## Serum metabolite changes in high-choline-fed ApoE-knockout mice given nano-functionalized L. rhamnosus GG (negative-ion targeted LC-MS)

Atherosclerosis-prone male ApoE-deficient mice on a choline-rich diet were gavaged for four months with either saline or PDMF@LGG. PDMF@LGG is the probiotic Lacticaseibacillus rhamnosus GG coated with polydopamine, which scavenges reactive oxygen species, and loaded with nanoparticles that release fluoromethylcholine in response to reactive oxygen species. Fluoromethylcholine inhibits the bacterial choline trimethylamine-lyase that turns choline into trimethylamine, the precursor of the pro-atherogenic metabolite TMAO.

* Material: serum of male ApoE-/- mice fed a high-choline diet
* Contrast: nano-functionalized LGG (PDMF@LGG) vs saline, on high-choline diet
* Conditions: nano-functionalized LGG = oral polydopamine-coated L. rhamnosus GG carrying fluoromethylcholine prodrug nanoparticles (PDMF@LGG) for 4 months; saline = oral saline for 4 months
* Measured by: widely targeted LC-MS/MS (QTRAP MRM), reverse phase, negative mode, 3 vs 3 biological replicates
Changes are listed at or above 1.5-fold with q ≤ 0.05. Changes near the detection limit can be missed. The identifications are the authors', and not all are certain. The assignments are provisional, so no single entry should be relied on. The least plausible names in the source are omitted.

Of 132 compounds tested, 3 were higher and 4 lower in “nano-functionalized LGG” than in “saline”.

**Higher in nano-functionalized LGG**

| compound | fold | replicates agreeing |
| --- | --- | --- |
| Taurohyodeoxycholic acid | 2.9-fold | 3/3 |
| Taurocholic acid | 2.1-fold | 3/3 |
| Tauroursodeoxycholic acid | 2-fold | 3/3 |

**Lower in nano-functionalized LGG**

| metabolite | fold | replicates agreeing |
| --- | --- | --- |
| FA 20:2 | 3.1-fold | 3/3 |
| Glutamic acid | 2.4-fold | 3/3 |
| 13-HODE | 2.3-fold | 3/3 |
| 12,13-EpOME | 2.2-fold | 3/3 |

Three taurine-conjugated bile acids (taurohyodeoxycholic, taurocholic and tauroursodeoxycholic acid) are higher with treatment, consistent with altered gut microbial processing of bile acids. Linoleic acid-derived oxylipins (13-HODE and 12,13-EpOME), FA 20:2 and glutamic acid are lower.